## PC P-16:0_16:1

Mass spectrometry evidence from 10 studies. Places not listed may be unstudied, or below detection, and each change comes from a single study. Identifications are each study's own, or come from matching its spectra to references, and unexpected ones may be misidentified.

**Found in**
• blood plasma (Homo sapiens): 4 studies
• HEK293T cells (Homo sapiens): 1 study
• blood serum (Homo sapiens): 1 study
• lens fiber cells (Mus musculus): 1 study
• epididymal white adipose tissue (Mus musculus): 1 study
• skeletal muscle (Mus musculus): 1 study
• visceral white adipose tissue (Mus musculus): 1 study
• embryonic stem cells (Mus musculus): 1 study
• heart (Sus scrofa): 1 study

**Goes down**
• acute GvHD onset vs no GvHD, both after allogeneic stem cell transplant [EDTA blood plasma of adults]: 1.7× (n=12)
• transplant recipients at acute GvHD onset vs healthy sibling donors [EDTA blood plasma of adults]: 1.8× (n=12)